Title: TG 53:2

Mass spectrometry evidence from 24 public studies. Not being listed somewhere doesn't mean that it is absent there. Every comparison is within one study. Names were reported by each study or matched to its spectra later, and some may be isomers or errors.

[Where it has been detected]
- blood plasma (Homo sapiens)  7 studies
- whole body (Anopheles coluzzii with Plasmodium falciparum)  1 study
- young adult (Caenorhabditis elegans)  1 study
- kidney marrow (Danio rerio)  1 study
- peripheral blood mononuclear cells (Homo sapiens)  1 study
- blood (Homo sapiens)  1 study
- Huh7 cells (Homo sapiens)  1 study
- skeletal muscle (Homo sapiens)  1 study
- heart left ventricle (Homo sapiens)  1 study
- urine (Homo sapiens)  1 study
- breast milk (Homo sapiens)  1 study
- SH-SY5Y cells (Homo sapiens)  1 study
- esophageal squamous cell carcinoma cells (Homo sapiens)  1 study
- blood serum (Homo sapiens)  1 study
- OVCAR-8 cells (Homo sapiens)  1 study
- monocyte-derived macrophages (Homo sapiens with Mycobacterium tuberculosis)  1 study
- gastrocnemius muscle (Mus musculus)  1 study
- liver (Mus musculus)  1 study
- berry (Vitis vinifera)  1 study

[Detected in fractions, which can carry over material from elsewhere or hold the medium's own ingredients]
- blood plasma, very-low-density lipoproteins (Homo sapiens)  1 study

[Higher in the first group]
- 9 h into high-carbohydrate meal feeding vs fasted baseline — blood plasma of healthy adult volunteers — 2× (n=9)